**Intracellular metabolites of 5-fluorouracil-sensitive Enterococcus faecalis gut isolates**

Enterococcus faecalis strains were isolated from the stool of cancer patients receiving 5-fluorouracil (5-FU), a pyrimidine-analogue chemotherapy drug that also inhibits bacteria. These isolates had a low minimum inhibitory concentration for 5-FU, meaning they are sensitive to it. Each isolate was grown to stationary phase in tryptic soy broth, then washed and adjusted to equal optical density. The cells were lysed with lysozyme and sonication, extracted with methanol and acetonitrile, and profiled by HILIC LC-MS in positive mode.

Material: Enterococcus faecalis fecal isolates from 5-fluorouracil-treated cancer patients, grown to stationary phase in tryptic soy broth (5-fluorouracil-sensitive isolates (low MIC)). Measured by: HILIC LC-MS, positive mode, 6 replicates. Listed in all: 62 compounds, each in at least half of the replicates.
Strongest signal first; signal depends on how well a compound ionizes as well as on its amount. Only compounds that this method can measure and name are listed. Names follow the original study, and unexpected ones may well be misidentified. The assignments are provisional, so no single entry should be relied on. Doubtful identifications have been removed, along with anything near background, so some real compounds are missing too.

1. Aspartic acid
2. Adenosine
3. Guanine
4. Mannose 1-phosphate
5. Pantothenic acid
6. D-Alanyl-D-lactate
7. CDP-ribitol
8. Phenylalanine
9. Galactose or Fructose
10. NAD+
11. Proline
12. Hydroxyisocaproic acid
13. Leu-Ile
14. Mevalonic acid
15. Guanosine
16. Thiamine
17. Asparagine or 3-Ureidopropionic acid or N-Carbamoylsarcosine
18. dCMP
19. Ile-Leu
20. Dihydroxyacetone phosphate
21. Thymidine
22. CDP-glycerol
23. UDP
24. N-Acetylglucosamine 6-phosphate
25. Cytidine
26. Alanine
27. Carbamoylaspartic acid
28. Pro-Gly
29. Inosine
30. Fructose
31. Phe-Val
32. Uridine
33. Serine
34. 2-Phosphoglyceric acid
35. Phosphoserine
36. Pyridoxamine 5'-phosphate
37. S-Adenosylmethionine
38. UDP-glucose
39. Adenylosuccinic acid
40. ADP-ribose
41. Ribulose 5-phosphate
42. Xanthosine
43. cis-Aconitic acid
44. Thymine
45. CMP
46. UDP-N-acetyl-3-(1-carboxyvinyl)-glucosamine
47. Nicotinic acid mononucleotide
48. Fructose 1,6-bisphosphate
49. Nicotinamide
50. Uracil
51. 6-Phosphogluconic acid
52. Nicotinic acid
53. NADP+
54. Citric acid
55. 2-Oxoglutaric acid or 5-Hydroxy-2,4-dioxopentanoic acid
56. GDP
57. NADH
58. N-Acetylglucosamine
59. Glycerol 3-phosphate or Glycerol 1-phosphate
60. N-Acetylhexosamine phosphate
61. NMN
62. Xylulose 5-phosphate

Aspartate, adenosine and guanine lead the list. Cell-wall precursors also rank fairly high, including CDP-ribitol and CDP-glycerol, the activated building blocks of teichoic acids. Identifications are putative library matches, so isomers such as the hexoses cannot always be told apart.